## Indole-3-acetyl-aspartic acid

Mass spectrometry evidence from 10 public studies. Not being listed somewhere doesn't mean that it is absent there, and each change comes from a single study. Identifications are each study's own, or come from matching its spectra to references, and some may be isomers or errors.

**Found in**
• seed (Amaranthus caudatus) — 1 study
• whole plant (Arabidopsis thaliana) — 1 study
• seed (Chenopodium formosanum) — 1 study
• seed (Chenopodium quinoa) — 1 study
• root (Cucurbita pepo) — 1 study
• root (Glycine max) — 1 study
• seed (Medicago truncatula) — 1 study
• grain (Oryza sativa) — 1 study
• leaf (Polygonatum kingianum) — 1 study
• leaf (Zea mays) — 1 study

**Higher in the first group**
• P. infestans 96 hpi vs before inoculation, susceptible cultivar Favorita, in leaves of potato (Solanum tuberosum) plantlets: 470-fold (n=6)
• P. infestans 96 hpi vs before inoculation, resistant cultivar Ziyun No.1, in leaves of potato (Solanum tuberosum) plantlets: 11-fold (n=6)
• 200 mM NaCl vs water (1 day), in roots of Cucurbita pepo cv. Xinhu 105 seedlings: 3.1-fold (n=3)

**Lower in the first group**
• hydrogen-rich water vs water, both with 200 mM NaCl (1 day), in roots of Cucurbita pepo cv. Xinhu 105 seedlings: 2.1-fold (n=3)